**Metabolites detected in hippocampus of SAMP8 mice (positive ion mode)**

SAMP8 mice show accelerated aging and cognitive decline and are used as an Alzheimer's disease model. Hippocampal tissue was profiled by untargeted reversed-phase LC-MS/MS in positive ion mode, with samples pooled across all experimental groups, including acupuncture-treated mice.

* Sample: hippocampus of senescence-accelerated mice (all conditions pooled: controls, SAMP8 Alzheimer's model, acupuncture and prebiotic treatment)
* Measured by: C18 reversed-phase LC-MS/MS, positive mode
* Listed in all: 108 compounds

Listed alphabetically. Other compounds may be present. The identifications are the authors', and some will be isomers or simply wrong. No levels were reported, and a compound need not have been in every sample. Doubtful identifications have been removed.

* 2-Aminoadipic acid
* 3-Hydroxyisovalerylcarnitine
* 3-Methylhistamine
* 4-Guanidinobutanoic acid
* 5'-Methylthioadenosine
* Adenosine
* Ala-Glu
* Ala-Leu
* Ala-Tyr
* Alanine
* AMP
* Arginine
* Asp-Leu
* Asp-Phe
* CAR 12:0
* CAR 16:0
* CAR 16:1
* CAR 18:1
* CAR 2:0
* Carnitine
* Carnosine
* Choline
* Citrulline
* Corticosterone
* Creatine
* Creatinine
* Cysteine-glutathione disulfide
* Cytidine
* gamma-Glu-Glu
* Glutamic acid
* Glutamine
* Glutathione
* Glutathione disulfide
* Glycerophosphocholine
* GMP
* Histidine
* Inosine
* Kynurenine
* LPC 14:0
* LPC 16:0
* LPC 18:0
* LPC 18:2
* LPC 20:3
* LPC 20:4
* LPC O-16:0
* LPE 16:0
* LPE 16:1
* LPE 18:1
* LPE 22:4
* LPE 22:5
* LPE 22:6
* LPE P-16:0
* LPE P-18:0
* LPE P-18:1
* Lysine
* Methionine
* Methionine sulfoxide
* MG 18:1
* N-Acetylaspartic acid
* N-Acetylglutamic acid
* N-Acetylneuraminic acid
* N1-Methyl-2-pyridone-5-carboxamide
* N6,N6,N6-Trimethyllysine
* Nicotinamide
* Oleamide
* Oleoyl ethanolamide
* Palmitoylethanolamide
* Pantothenic acid
* PC 14:0_16:0
* PC 16:0_16:1
* PC 16:0_18:1
* PC 16:0_18:2
* PC 16:0_20:4
* PC 16:0_22:6
* PC 18:0_18:2
* PC 18:0_20:4
* PC 18:0_22:5
* PC 18:0_22:6
* PC 18:1_20:4
* PC 18:1_22:6
* PC O-16:0/20:4
* PC O-16:0_22:6
* PE 16:0_20:4
* PE 18:1_22:6
* PE P-16:0_20:4
* PE P-18:0/22:6
* PE P-18:0_20:4
* PE P-18:1/22:6
* Phenylacetylglycine
* Phosphate
* Phosphoethanolamine
* Pipecolic acid
* Proline
* Pyroglutamic acid
* Riboflavin
* S-Adenosylhomocysteine
* SM 18:1;O2/16:0
* SM 18:1;O2/18:0
* SM 18:1;O2/18:1
* Spermidine
* Spermine
* Sphingosine
* Stearoyl ethanolamide
* Taurine
* Threonine
* Uracil
* Uric acid
* Xanthosine

Phosphatidylcholines and ethanolamine plasmalogens rich in docosahexaenoic and arachidonic acid are well represented among the lipids, as is typical of neural membranes. Other compounds include N-acetylaspartic acid, glutathione in reduced and oxidized forms, the polyamines spermidine and spermine, and N-acylethanolamines such as palmitoylethanolamide.